FA 24:5

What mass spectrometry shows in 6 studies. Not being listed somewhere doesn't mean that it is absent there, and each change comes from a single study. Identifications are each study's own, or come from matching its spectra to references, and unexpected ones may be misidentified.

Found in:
- testis (Mus musculus)  2 studies
- esophageal squamous cell carcinoma cells (Homo sapiens)  1 study
- blood plasma (Homo sapiens)  1 study
- blood plasma (Mus musculus)  1 study
- blood serum (Mus musculus)  1 study

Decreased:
- human metastatic triple-negative breast cancer patient-derived xenograft tumour tissue | day 7 vs day 2 on chick CAM, cryopreserved fragments | 1.9-fold (n=3)
- human primary triple-negative breast cancer patient-derived xenograft tumour tissue | chick CAM engraftment vs ex vivo slice culture, day 7 | 3.2-fold (n=3)